# PC 14:0_14:0

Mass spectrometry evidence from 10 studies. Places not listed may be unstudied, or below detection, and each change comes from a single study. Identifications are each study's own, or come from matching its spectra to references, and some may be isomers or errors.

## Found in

Ect1/E6E7 cells (Homo sapiens) | 1 study
colorectal tumor (Homo sapiens) | 1 study
breast cancer xenograft (Homo sapiens with Mus musculus) | 1 study
breast cancer xenograft (Homo sapiens with Mus musculus with Gallus gallus) | 1 study
SH-SY5Y cells (Homo sapiens) | 1 study
gingiva (Homo sapiens) | 1 study
blood plasma (Homo sapiens) | 1 study
skin wound (Mus musculus) | 1 study
eye (Mus musculus) | 1 study
alveolar macrophages (Mus musculus) | 1 study

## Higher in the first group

AM580 vs untreated, both MERS-CoV infected (24 h) — human Calu-3 lung adenocarcinoma cells — 2.8-fold (n=4)

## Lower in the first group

MERS-CoV infection (24 h) vs mock — human Calu-3 lung adenocarcinoma cells — 1.9-fold (n=4)